## Amino acids released into the medium by coevolved Saccharomyces cerevisiae isolate 6 and its parental strain

Riboflavin-requiring yeast (RIB4 and RIB5 deleted) was co-cultured over many transfers with Lactiplantibacillus plantarum, which provided the vitamin. Afterwards, single yeast clones were grown alone. Amino acids in their spent medium were compared with the starting strain by HILIC LC-MS in negative ion mode.

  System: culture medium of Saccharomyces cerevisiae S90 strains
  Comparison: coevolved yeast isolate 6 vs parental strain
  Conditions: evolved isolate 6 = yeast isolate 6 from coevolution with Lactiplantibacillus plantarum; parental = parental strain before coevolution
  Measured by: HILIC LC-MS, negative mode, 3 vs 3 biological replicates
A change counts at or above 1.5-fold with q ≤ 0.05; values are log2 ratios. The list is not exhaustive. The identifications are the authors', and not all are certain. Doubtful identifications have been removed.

Of 6 compounds tested, 1 was higher and 1 lower in “evolved isolate 6” than in “parental”.

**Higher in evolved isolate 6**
  Glutamic acid: +1.6, 3/3 agree

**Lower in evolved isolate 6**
  Glutamine: -1.7, 3/3 agree

Glutamate is higher and glutamine lower in this clone's spent medium. All coevolved yeast isolates show much the same change.